# Small polar metabolites across human plasma, red blood cell fraction and whole blood (positive-mode HILIC LC-MS)

Venous blood, drawn four times within a day from one healthy adult, was quenched in cold methanol either whole or after a gentle low-speed spin that splits it into a supernatant (plasma fraction) and a cell pellet (red blood cell fraction). Polar metabolites were then measured by hydrophilic-interaction LC-MS. Because red cells make up roughly half the blood volume, whole blood is expected to sit between the two fractions for most compounds.

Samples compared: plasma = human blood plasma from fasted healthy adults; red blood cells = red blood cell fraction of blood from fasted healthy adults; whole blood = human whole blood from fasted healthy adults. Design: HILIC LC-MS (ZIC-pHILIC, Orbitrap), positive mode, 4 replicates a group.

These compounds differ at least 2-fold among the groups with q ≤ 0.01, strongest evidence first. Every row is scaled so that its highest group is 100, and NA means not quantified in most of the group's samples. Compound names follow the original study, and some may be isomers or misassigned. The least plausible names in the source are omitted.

name	plasma	red blood cells	whole blood
Glutathione disulfide	<1	100	66
NADP+	<1	100	57
Ergothioneine	1	100	73
S-Adenosylhomocysteine	<1	100	32
IMP	<1	100	60
NAD+	<1	100	56
Ophthalmic acid	<1	100	55
ATP	1	100	73
ADP	1	100	63
AMP	2	100	54
N-Acetylglucosamine	3	100	68
NADPH	<1	100	50
S-Methylergothioneine	<1	100	63
GDP-glucose	5	87	100
Nicotinamide	4	100	83
Adenosine	100	4	7
NADH	2	100	40
S-Adenosylmethionine	4	94	100
Hercynine	2	100	59
CAR 3:0	19	100	71
Trimethyllysine	15	100	67
Hypaphorine	17	100	81
3-Carboxypropyl trimethylammonium	20	100	78
Phenylalanine betaine	9	100	63
Stachydrine	22	100	72
CAR 2:0	25	100	72
Adenine	27	100	79
N-Acetylarginine	100	34	54
Kynurenine	100	37	66
CAR 8:0	100	44	77
Tryptophan	100	48	66
CAR 10:0	100	41	76
CAR 12:0	100	47	72
Hippuric acid	100	50	74

Adenine nucleotides (ATP, ADP, AMP) and IMP, the NAD and NADP cofactors, glutathione disulfide, ergothioneine and its relatives hercynine and S-methylergothioneine are highest in the red cell fraction, with whole blood intermediate. Adenosine, tryptophan, kynurenine, hippuric acid and the medium-chain acylcarnitines CAR 8:0 to 12:0 peak in plasma instead. The spin was only 120 x g, so the plasma fraction probably still holds platelets, and the cell pellet includes white cells and some trapped plasma. The four replicates are repeat draws from a single donor.